Metabolites in Roseovarius nubinhibens ISM cells with blocked protocatechuate ring cleavage, grown on 4-hydroxybenzoate and acetate (negative-mode LC-MS)

Roseovarius nubinhibens ISM is a marine bacterium of the Roseobacter group that can break down aromatic compounds. 4-Hydroxybenzoate is normally converted to protocatechuate and then split by protocatechuate 3,4-dioxygenase, which is encoded by pcaH and pcaG. This strain carries nonsense mutations in both genes, so that ring-cleavage step is blocked. It also carries an empty control plasmid and was grown for 20 hours in marine basal medium containing 4-hydroxybenzoate and acetate before its metabolites were extracted and profiled.

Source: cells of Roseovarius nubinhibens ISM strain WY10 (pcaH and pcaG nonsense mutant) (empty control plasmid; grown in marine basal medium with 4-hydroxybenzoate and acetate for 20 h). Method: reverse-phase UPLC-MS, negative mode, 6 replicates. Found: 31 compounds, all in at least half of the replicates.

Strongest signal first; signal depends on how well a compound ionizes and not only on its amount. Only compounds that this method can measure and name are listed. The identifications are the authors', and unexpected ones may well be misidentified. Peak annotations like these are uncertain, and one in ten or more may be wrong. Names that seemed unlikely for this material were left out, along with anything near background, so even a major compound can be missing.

| Rank | Molecule | Found in |
| --- | --- | --- |
| 1 | Glycerophosphoglycerol | 6/6 |
| 2 | 3-Hydroxybutyric acid | 6/6 |
| 3 | CMP | 6/6 |
| 4 | Glutamic acid | 6/6 |
| 5 | UDP-N-acetylglucosamine | 6/6 |
| 6 | UDP-N-acetylmuramic acid | 6/6 |
| 7 | Protocatechuic acid | 6/6 |
| 8 | FMN | 6/6 |
| 9 | Malic acid | 6/6 |
| 10 | cAMP | 6/6 |
| 11 | UDP-galactose | 6/6 |
| 12 | Aspartic acid | 6/6 |
| 13 | N-Acetylglutamic acid | 6/6 |
| 14 | dTMP | 6/6 |
| 15 | UDP-glucuronic acid | 6/6 |
| 16 | Phenylalanine | 6/6 |
| 17 | 4-Hydroxybenzoic acid | 6/6 |
| 18 | dAMP | 6/6 |
| 19 | Tyrosine | 6/6 |
| 20 | Tryptophan | 6/6 |
| 21 | AICAR | 6/6 |
| 22 | UDP-N-Acetylmuramoyl-alanyl-glutamate | 6/6 |
| 23 | Palmitoleic acid | 6/6 |
| 24 | Adenosine | 6/6 |
| 25 | dTDP-rhamnose | 6/6 |
| 26 | S-Adenosylhomocysteine | 6/6 |
| 27 | Riboflavin | 6/6 |
| 28 | ADP | 6/6 |
| 29 | IMP | 6/6 |
| 30 | Leu-Pro | 6/6 |
| 31 | O-Succinylhomoserine | 5/6 |

Precursors of peptidoglycan stand out, including UDP-N-acetylglucosamine, UDP-N-acetylmuramic acid and UDP-N-acetylmuramoyl-alanyl-glutamate, along with several nucleotides. Protocatechuic acid gives a stronger signal than the 4-hydroxybenzoic acid supplied in the medium, which fits a strain that can make protocatechuate but cannot cleave its ring. Signal strength in negative-mode electrospray depends on how readily each compound ionizes, so rank order is not a direct measure of relative amount.